## PC 36:6

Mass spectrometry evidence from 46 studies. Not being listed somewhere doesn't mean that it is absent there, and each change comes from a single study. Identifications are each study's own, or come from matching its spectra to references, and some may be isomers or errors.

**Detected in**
* blood serum (Homo sapiens)	6 studies
* blood plasma (Homo sapiens)	4 studies
* shoot (Arabidopsis thaliana)	2 studies
* liver (Mus musculus)	2 studies
* whole body (Anopheles coluzzii with Plasmodium falciparum)	1 study
* seed (Arabidopsis thaliana)	1 study
* root (Arabidopsis thaliana)	1 study
* seedling (Arabidopsis thaliana)	1 study
* wing (Bombyx mori)	1 study
* BmN cells (Bombyx mori)	1 study
* young adult (Caenorhabditis elegans)	1 study
* copepodite (Calanus helgolandicus with Calanus finmarchicus)	1 study
* liver (Canis lupus familiaris)	1 study
* cultured cells (Chaetoceros tenuissimus)	1 study
* seed (Chenopodium album)	1 study
* seed (Chenopodium formosanum)	1 study
* seed (Chenopodium quinoa)	1 study
* liver (Eleutheronema tetradactylum)	1 study
* cultured cells (Emiliania huxleyi)	1 study
* blood plasma (Gadus morhua)	1 study
* Huh7 cells (Homo sapiens)	1 study
* skeletal muscle (Homo sapiens)	1 study
* neuroblastoma PDX-derived organoid cells (Homo sapiens)	1 study
* blood plasma (Macaca fascicularis with Plasmodium knowlesi)	1 study
* bone marrow plasma (Macaca fascicularis with Plasmodium knowlesi)	1 study
* blood plasma (Macaca mulatta with Plasmodium knowlesi)	1 study
* gastrocnemius muscle (Mus musculus)	1 study
* heart (Mus musculus)	1 study
* hepatocytes (Mus musculus)	1 study
* inner ear (Mus musculus)	1 study
* cerebral cortex (Mus musculus)	1 study
* colon contents (Mus musculus)	1 study
* colon contents (Mus musculus with Trichinella spiralis)	1 study
* alveolar macrophages (Mus musculus)	1 study
* ovary (Mytilus edulis)	1 study
* testis (Mytilus edulis)	1 study
* blood plasma (Rattus norvegicus)	1 study
* leaf (Solanum lycopersicum)	1 study
* pasture forage (microbial community)	1 study
* ocean water column (microbial community)	1 study

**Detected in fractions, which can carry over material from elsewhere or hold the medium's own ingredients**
* liver, microsomes (Gadus morhua)	1 study
* bone marrow, blood plasma (Macaca mulatta with Plasmodium knowlesi)	1 study
* hepatocytes, lipid droplets (Mus musculus)	1 study

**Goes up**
* 6-month convalescence vs acute COVID-19, in EDTA blood plasma of adults: 1.8x (n=117)
* Trichinella spiralis infection (8 dpi) vs uninfected, in colon contents of male C57BL/6 mice: 2.6x (n=6)

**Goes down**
* acute COVID-19 (at hospital admission) vs healthy controls, in EDTA blood plasma of adults: 1.7x (n=28)
* chronic hepatitis B HBeAg-negative phase vs healthy, in human blood serum: 1.5x (n=18)
* moderate vs mild COVID-19, in serum of hospitalized COVID-19 patients: 1.7x (n=16)
* high-MUFA diet vs low-fat diet, both at room temperature, in interscapular brown adipose tissue of mice: 2.8x (n=5)
* fasted 14 h vs fed, ATGL knockout, in lipid droplets isolated from hepatocytes of male C57BL/6 mice: 1.7x (n=3)